## Rabbit plasma metabolites 18 minutes after intravenous Nitroproston versus saline

Nitroproston links natural prostaglandin E2 to nitric oxide-releasing nitrate fragments and was designed for inflammatory and obstructive lung disease. Chinchilla rabbits were given 0.25 mg/kg intravenously or saline, and plasma collected 18 minutes later was profiled with a targeted panel of steroids, purines and amino acids.

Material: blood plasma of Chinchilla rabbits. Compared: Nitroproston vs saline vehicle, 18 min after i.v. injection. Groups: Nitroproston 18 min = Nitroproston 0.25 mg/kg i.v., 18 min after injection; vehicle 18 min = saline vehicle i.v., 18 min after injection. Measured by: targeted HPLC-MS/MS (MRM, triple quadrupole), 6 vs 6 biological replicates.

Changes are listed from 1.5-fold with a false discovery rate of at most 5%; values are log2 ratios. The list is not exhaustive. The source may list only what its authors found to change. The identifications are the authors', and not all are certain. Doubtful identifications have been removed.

Of 13 compounds tested, 8 were higher and 5 lower in “Nitroproston 18 min” than in “vehicle 18 min”.

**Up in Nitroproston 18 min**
Corticosterone — +4.2, 6/6 agree
Deoxycorticosterone — +3.7, 6/6 agree
Cortisol — +2.7, 6/6 agree
21-Deoxycortisol — +2.5, 6/6 agree
Aspartic acid — +1.8, 6/6 agree
Uric acid — +1.5, 6/6 agree
Serine — +1.5, 6/6 agree
Cortisone — +1.3, 6/6 agree

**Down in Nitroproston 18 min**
Guanosine — -3.1, 6/6 agree
Guanine — -2.4, 6/6 agree
Inosine — -1.9, 6/6 agree
Adenine — -1.1, 5/5 agree
Xanthurenic acid — -0.7, 6/6 agree

The strongest rises are in adrenal steroids along the corticosterone and cortisol branches, with cortisone also higher. Guanosine, guanine, inosine and adenine remain lower after the drug, while uric acid is higher.